## CAR 22:6

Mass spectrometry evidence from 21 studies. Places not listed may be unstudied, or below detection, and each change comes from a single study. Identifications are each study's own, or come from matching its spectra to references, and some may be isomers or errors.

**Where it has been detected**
- blood plasma (Homo sapiens); 5 studies
- liver (Mus musculus); 3 studies
- intestinal contents (Cyprinus carpio); 1 study
- epidermis (Epinephelus fuscoguttatus x Epinephelus lanceolatus); 1 study
- blood serum (Homo sapiens); 1 study
- feces (Homo sapiens); 1 study
- skeletal muscle (Homo sapiens); 1 study
- hepatopancreas (Macrobrachium rosenbergii); 1 study
- blood serum (Mus musculus); 1 study
- heart left ventricle (Mus musculus); 1 study
- heart (Mus musculus); 1 study
- brain (Mus musculus); 1 study
- skeletal muscle (Mus musculus); 1 study
- eye (Mus musculus); 1 study
- blood serum (Rattus norvegicus); 1 study

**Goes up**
- postnatal day 3 vs embryonic day 18 — lenses of wild-type C57BL/6J mice — 5.4× (n=4)

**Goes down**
- myocardial ischemia-reperfusion (infarct border zone) vs sham — left ventricular myocardium of male C57BL/6J mice — 1.8× (n=8)